**alpha-Linolenic acid**

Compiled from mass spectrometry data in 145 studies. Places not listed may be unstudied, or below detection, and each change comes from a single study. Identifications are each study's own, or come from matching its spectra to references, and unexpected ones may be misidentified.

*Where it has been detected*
blood plasma (Homo sapiens)	15 studies
feces (Homo sapiens)	15 studies
feces (Mus musculus)	11 studies
blood serum (Homo sapiens)	10 studies
blood serum (Mus musculus)	10 studies
liver (Mus musculus)	9 studies
blood serum (Rattus norvegicus)	4 studies
blood plasma (Rattus norvegicus)	3 studies
leaf (Camellia sinensis)	2 studies
cecal contents (Gallus gallus)	2 studies
blood serum (Gallus gallus)	2 studies
colon contents (Mus musculus)	2 studies
heart (Mus musculus)	2 studies
bark (Acacia mearnsii)	1 study
leaf (Agave americana)	1 study
larva (Anisakis simplex)	1 study
subcutaneous adipose tissue (Anser cygnoides)	1 study
visceral adipose tissue (Anser cygnoides)	1 study
seedling (Arabidopsis thaliana)	1 study
rosette (Arabidopsis thaliana)	1 study
leaf (Arabidopsis thaliana)	1 study
aerial parts (Arabidopsis thaliana)	1 study
brain (Bombus terrestris)	1 study
hemolymph (Bombus terrestris)	1 study
whole organism (Bombyx mori)	1 study
jejunum (Bos grunniens)	1 study
jejunum (Bos grunniens with Escherichia coli)	1 study
jejunum (Bos grunniens with Escherichia coli with Pediococcus pentosaceus)	1 study
jejunal contents (Bos taurus)	1 study
rumen fluid (Capra hircus)	1 study
shoot apical meristem (Carica papaya)	1 study
leaf (Chimonobambusa quadrangularis)	1 study
intestinal contents (Cyprinus carpio)	1 study
cultured cells (Euglena gracilis)	1 study
blood serum (Felis catus)	1 study
subcutaneous adipose tissue (Gallus gallus domesticus)	1 study
hypocotyl (Glycine max with Rhizoctonia solani)	1 study
nasal cavity (Homo sapiens)	1 study
colon (Homo sapiens)	1 study
left atrial appendage (Homo sapiens)	1 study
tear fluid (Homo sapiens)	1 study
kidney (Homo sapiens)	1 study
uterine fluid (Homo sapiens)	1 study
follicular fluid (Homo sapiens)	1 study
flower (Kalanchoe fedtschenkoi)	1 study
shoot tip (Kalanchoe fedtschenkoi)	1 study
root tip (Kalanchoe fedtschenkoi)	1 study
stem (Kalanchoe fedtschenkoi)	1 study
bud (Lycium barbarum)	1 study
colon (Macaca fascicularis)	1 study
feces (Manis javanica with Manis pentadactyla)	1 study
blood plasma (Mus musculus)	1 study
cecal contents (Mus musculus)	1 study
hepatocellular carcinoma (Mus musculus)	1 study
feces (Mus musculus with Rhizopus microsporus)	1 study
colon (Mus musculus)	1 study
KPC cells (Mus musculus)	1 study
brown adipocytes (Mus musculus)	1 study
stomach (Mus musculus)	1 study
inguinal white adipose tissue (Mus musculus)	1 study
gonadal white adipose tissue (Mus musculus)	1 study
articular cartilage (Mus musculus)	1 study
testis (Mus musculus)	1 study
leaf (Nicotiana tabacum)	1 study
root (Nicotiana tabacum)	1 study
blood plasma (Oryctolagus cuniculus)	1 study
colonic contents (Ovis aries)	1 study
rumen contents (Ovis aries)	1 study
root (Panicum virgatum with Laccaria bicolor)	1 study
root (Peucedanum praeruptorum)	1 study
stem (Peucedanum praeruptorum)	1 study
flower (Peucedanum praeruptorum)	1 study
fruit (Peucedanum praeruptorum)	1 study
phloem (Populus tremula)	1 study
cambium (Populus tremula)	1 study
expanding xylem (Populus tremula)	1 study
mature xylem (Populus tremula)	1 study
root (Prunus mume with Prunus persica)	1 study
root (Prunus mume)	1 study
liver (Rattus norvegicus)	1 study
colon (Rattus norvegicus)	1 study
cecal contents (Rattus norvegicus)	1 study
inguinal white adipose tissue (Rattus norvegicus)	1 study
bark (Salix integra)	1 study
bark (Salix miyabeana)	1 study
bark (Salix × jiangsuensis)	1 study
ovary (Solanum lycopersicum)	1 study
leaf (Solanum tuberosum)	1 study
shoot (Solanum tuberosum)	1 study
tuber (Solanum tuberosum)	1 study
blood serum (Sus scrofa)	1 study
jejunal contents (Sus scrofa)	1 study
cultured cells (Tetraselmis chuii)	1 study
anther (Triticum aestivum with Fusarium graminearum)	1 study
rhizosphere soil (microbial community with Toona sinensis)	1 study
rhizosphere soil (microbial community with Vernicia fordii)	1 study
rhizosphere soil (microbial community with Cornus wilsoniana)	1 study
hindgut (microbial community with Bombus terrestris)	1 study

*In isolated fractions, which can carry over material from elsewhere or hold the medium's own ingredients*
duodenum, mucus (Camelus bactrianus)	1 study
jejunum, mucus (Camelus bactrianus)	1 study
ileum, mucus (Camelus bactrianus)	1 study
fruit, extracellular vesicles (Hippophae rhamnoides)	1 study
proximal colon, mucus (Mus musculus)	1 study
mid colon, mucus (Mus musculus)	1 study
distal colon, mucus (Mus musculus)	1 study

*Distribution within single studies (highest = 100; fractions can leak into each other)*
Camelus bactrianus: ileum mucus 100, jejunum mucus 71, duodenum mucus 17

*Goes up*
anthers of Triticum aestivum plants at flowering | Fusarium graminearum co-culture 24 h vs 0 h | 2.2x (n=3)
mid-trimester blood plasma of pregnant women | preterm vs term delivery, both without PCOS | 1.6x (n=41)
feces of male BALB/c mice | paeonol 50 mg/kg vs vehicle, both with 3% DSS colitis | 3.4x (n=7)
feces of male BALB/c mice | paeonol 100 mg/kg vs vehicle, both with 3% DSS colitis | 4x (n=8)
feces of male BALB/c mice | sulfasalazine 500 mg/kg vs vehicle, both with 3% DSS colitis | 2.6x (n=8)
surgically resected human kidney tissue from clear cell renal cell carcinoma patients | ccRCC tumour vs adjacent normal kidney | 2.7x (n=11)
surface-sterilized leaves of field-grown Camellia sinensis (cultivar Zhuyeqi) tea plants | post-herbivory (6 weeks after leaf beetle feeding) vs no herbivory | 1.7x (n=3)
liver of young male C57BL/6J mice | modified 30% cellulose fiber diet vs regular diet | 2.4x (n=5)
liver tissue of mice with MAFLD-associated hepatocellular carcinoma | intermittent fasting vs control | 2.8x (n=5)
rhizosphere soil of Vernicia fordii plantations in karst western Hunan | severe vs mild rocky desertification | 1.7x (n=4)
root graft interface of Prunus mume 'Longyan' grafted plants | Prunus mume rootstock vs Prunus persica rootstock | 2.2x (n=6)
roots of Peucedanum praeruptorum plants | flowering vs vegetative stage (root) | 2.7x (n=3)

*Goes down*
human blood plasma | COVID-19 convalescents with antibodies vs healthy | 1.6x (n=17)
human blood plasma | COVID-19 convalescents with faded antibodies vs healthy | 1.5x (n=30)
serum of Sprague-Dawley rats | high-fat diet vs normal chow diet | 1.7x (n=6)
feces of mice | high-fat diet vs control diet | 3.3x (n=3)
feces of male BALB/c mice | 3% DSS colitis (7 days) vs untreated control | 5.3x (n=8)
ovaries of Solanum lycopersicum cv. Micro-Tom plants | procera mutant vs wild type, unpollinated, 2 days after anthesis | 1.5x (n=6)
stems of Peucedanum praeruptorum plants | flowering vs vegetative stage (stem) | 3x (n=3)
stems of Peucedanum praeruptorum plants | fruiting vs vegetative stage (stem) | 2.6x (n=3)

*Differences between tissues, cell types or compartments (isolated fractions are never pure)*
Camelus bactrianus mucus | ileal vs duodenal Peyer's patches | 6.1x higher (n=6)
Peucedanum praeruptorum | root vs leaf, vegetative stage | 7.6x higher (n=3)
Kalanchoe fedtschenkoi | root tip vs mature leaf | 2.2x lower (n=3)
Kalanchoe fedtschenkoi | stem vs mature leaf | 1.9x lower (n=3)
Peucedanum praeruptorum | stem vs leaf, vegetative stage | 4.2x higher (n=3)